# Liver metabolites of southern catfish (Silurus meridionalis) fed a diet with 20% of fish meal replaced by Candida utilis, compared with a fish-meal control diet

Juvenile southern catfish were raised for 56 days on either a basal diet containing 35% fish meal or a diet in which 20% of that fish meal was replaced by the yeast Candida utilis (torula yeast). This yeast is used as a single-cell protein source to reduce reliance on fish meal in aquafeeds. Livers were taken after a 24-hour fast and profiled by untargeted reverse-phase LC-MS in negative ion mode.

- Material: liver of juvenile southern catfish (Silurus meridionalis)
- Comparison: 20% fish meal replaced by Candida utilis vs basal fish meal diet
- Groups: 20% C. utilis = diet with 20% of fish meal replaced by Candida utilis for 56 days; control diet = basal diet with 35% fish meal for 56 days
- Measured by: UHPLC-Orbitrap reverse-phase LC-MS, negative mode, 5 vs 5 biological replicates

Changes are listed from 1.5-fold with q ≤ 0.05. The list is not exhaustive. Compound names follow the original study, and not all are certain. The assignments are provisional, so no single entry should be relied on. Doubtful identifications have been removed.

Of 99 compounds tested, 2 were higher and none lower in “20% C. utilis” than in “control diet”.

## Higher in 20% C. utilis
compound	fold
Fumaric acid	2.1x
Malic acid	1.6x

The two metabolites higher on the yeast diet, fumaric acid and malic acid, are adjacent intermediates of the tricarboxylic acid cycle, interconverted by fumarase. This comes from an untargeted survey, so the shift in these two compounds alone does not establish a change in mitochondrial flux.